# Fecal bile acids in female C57BL/6J mice after linezolid versus saline, day 7

Female C57BL/6J mice were injected under the skin twice daily for five days with either the antibiotic linezolid or saline vehicle. Fecal pellets were collected on day 7, after a 36-hour washout, and a panel of bile acids was measured by targeted LC-MS. Linezolid blocks bacterial protein synthesis, mainly in Gram-positive bacteria. Gut bacteria remove taurine from conjugated bile acids and convert primary bile acids into secondary ones such as deoxycholic acid, so fecal bile acids reflect what the microbiota is doing.

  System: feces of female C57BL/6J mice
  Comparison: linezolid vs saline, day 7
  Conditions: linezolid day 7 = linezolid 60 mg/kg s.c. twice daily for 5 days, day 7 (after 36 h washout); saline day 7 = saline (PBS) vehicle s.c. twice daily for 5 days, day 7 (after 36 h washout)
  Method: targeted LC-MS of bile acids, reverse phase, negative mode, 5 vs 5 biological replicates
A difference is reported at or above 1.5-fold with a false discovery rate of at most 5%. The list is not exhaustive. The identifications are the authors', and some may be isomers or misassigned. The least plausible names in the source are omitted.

Of 8 compounds compared, 3 were higher and 3 lower in “linezolid day 7” than in “saline day 7”.

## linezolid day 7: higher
  Taurocholic acid | 14×, 5/5 agree
  Tauroursodeoxycholic acid | 3.3×, 5/5 agree
  Taurochenodeoxycholic acid | 2.9×, 5/5 agree

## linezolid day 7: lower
  Deoxycholic acid | 5000×, 4/4 agree
  Taurodeoxycholic acid | 85×, 2/2 agree
  Ursodeoxycholic acid | 31×, 5/5 agree

Taurine-conjugated primary bile acids (taurocholic, tauroursodeoxycholic and taurochenodeoxycholic acid) are higher after linezolid. Deoxycholic, taurodeoxycholic and ursodeoxycholic acid, which depend on bacterial conversion, are lower. This fits a loss of bacterial deconjugation and dehydroxylation. The very large fold for deoxycholic acid probably reflects its falling close to the detection limit, and the panel covers only a handful of bile acids.